Title: PC O-36:5

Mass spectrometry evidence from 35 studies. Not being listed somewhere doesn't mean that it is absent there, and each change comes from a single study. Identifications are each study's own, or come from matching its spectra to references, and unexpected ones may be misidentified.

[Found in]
- blood serum (Homo sapiens): 5 studies
- blood plasma (Homo sapiens): 4 studies
- heart (Mus musculus): 3 studies
- blood plasma (Macaca mulatta with Plasmodium knowlesi): 2 studies
- blood plasma (Gadus morhua): 1 study
- peripheral blood mononuclear cells (Homo sapiens): 1 study
- Huh7 cells (Homo sapiens): 1 study
- iPSC-derived neural cells (Homo sapiens): 1 study
- iPSC-derived brain organoids (Homo sapiens): 1 study
- neuroblastoma PDX-derived organoid cells (Homo sapiens): 1 study
- HEK293 cells (Homo sapiens): 1 study
- esophageal squamous cell carcinoma cells (Homo sapiens): 1 study
- blood plasma (Macaca fascicularis with Plasmodium knowlesi): 1 study
- bone marrow plasma (Macaca fascicularis with Plasmodium knowlesi): 1 study
- blood plasma (Macaca mulatta with Plasmodium coatneyi): 1 study
- bone marrow plasma (Macaca mulatta with Plasmodium knowlesi): 1 study
- gastrocnemius muscle (Mus musculus): 1 study
- spleen B cells (Mus musculus): 1 study
- renal proximal tubule cells (Mus musculus): 1 study
- brown adipose tissue (Mus musculus): 1 study
- blood plasma (Mus musculus): 1 study
- skin (Mus musculus): 1 study
- cerebral cortex (Mus musculus): 1 study
- alveolar macrophages (Mus musculus): 1 study
- ovary (Mytilus edulis): 1 study
- testis (Mytilus edulis): 1 study
- blood plasma (Rattus norvegicus): 1 study

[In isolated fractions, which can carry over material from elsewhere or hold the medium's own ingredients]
- blood plasma, very-low-density lipoproteins (Homo sapiens): 1 study
- bone marrow, blood plasma (Macaca mulatta with Plasmodium knowlesi): 1 study
- BV-2 cells, culture medium (Mus musculus): 1 study

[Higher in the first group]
- 6-month convalescence vs acute COVID-19 [EDTA blood plasma of adults]: 1.7× (n=117)

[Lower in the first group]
- acute COVID-19 (at hospital admission) vs healthy controls [EDTA blood plasma of adults]: 1.8× (n=28)
- nicotinamide riboside chow (8 weeks) vs control chow, Taz knockout [heart of mice]: 2× (n=6)